## Lipids of field-grown tobacco leaves 20 days after topping, by reverse-phase LC-MS

Leaves of tobacco cultivar K326 were collected 20 days after topping from field-grown plants at the site coded HM. Topping, the removal of the flower head, is standard practice that redirects resources to the leaves. Lipid extracts were analysed by reverse-phase ultra-performance liquid chromatography with quadrupole time-of-flight mass spectrometry.

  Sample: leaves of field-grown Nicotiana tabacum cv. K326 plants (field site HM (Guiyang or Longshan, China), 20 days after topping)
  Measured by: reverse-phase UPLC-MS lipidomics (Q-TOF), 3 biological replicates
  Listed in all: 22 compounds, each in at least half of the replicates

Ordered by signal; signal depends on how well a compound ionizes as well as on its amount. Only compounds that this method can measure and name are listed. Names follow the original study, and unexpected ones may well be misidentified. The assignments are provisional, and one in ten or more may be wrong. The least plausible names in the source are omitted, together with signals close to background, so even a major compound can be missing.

  MGDG 16:3_18:3
  PC 18:0_18:3
  PC 18:0_18:2
  PC 16:0_18:1
  PE 16:0_18:3
  PI 16:0_18:3
  PC 18:0_18:1
  PE 18:2_18:2
  HexCer 18:2;O2/24:0;O
  PG 16:0_18:1
  DG 16:0_18:2
  PG 16:0_18:3
  LPC 16:0
  PA 16:0_18:1
  PA 16:0_18:2
  LPC 18:0
  DG 16:0_18:3
  LPC 18:3
  LPC 18:2
  DG 18:0_18:3
  LPE 16:0
  ASG 29:1;O;Hex;FA 16:0

The galactolipid MGDG 16:3_18:3 leads the list. This trienoic species is typical of chloroplast membranes in 16:3 plants such as tobacco. Phosphatidylcholines with 18-carbon polyunsaturated chains follow, with PG, PI, PE and PA also detected. Different lipid classes ionize with very different efficiency, so comparisons between classes reflect signal, not amount.